# Serum metabolite changes in high-choline-fed ApoE-knockout mice given fluoromethylcholine prodrug nanoparticles (positive-ion targeted LC-MS)

Atherosclerosis-prone male ApoE-deficient mice on a choline-rich diet were gavaged for four months with saline or with polymeric nanoparticles that release fluoromethylcholine when exposed to reactive oxygen species. Fluoromethylcholine is a choline analogue that inhibits the bacterial choline trimethylamine-lyase, blocking gut microbial production of trimethylamine, the precursor of TMAO.

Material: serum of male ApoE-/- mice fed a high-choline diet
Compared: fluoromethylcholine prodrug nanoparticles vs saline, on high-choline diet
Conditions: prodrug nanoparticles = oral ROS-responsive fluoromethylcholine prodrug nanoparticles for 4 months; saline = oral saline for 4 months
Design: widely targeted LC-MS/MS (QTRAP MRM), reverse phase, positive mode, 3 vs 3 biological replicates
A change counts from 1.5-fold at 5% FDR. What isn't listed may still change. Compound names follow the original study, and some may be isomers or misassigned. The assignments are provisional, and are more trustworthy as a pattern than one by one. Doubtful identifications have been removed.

Of 143 compounds compared, 1 was higher and none lower in “prodrug nanoparticles” than in “saline”.

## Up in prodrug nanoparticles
Phosphocholine: 4.1×, 3/3 agree.

Phosphocholine is higher in treated mice. This is consistent with less dietary choline being diverted to bacterial trimethylamine, though a similar rise is also seen with the probiotic alone.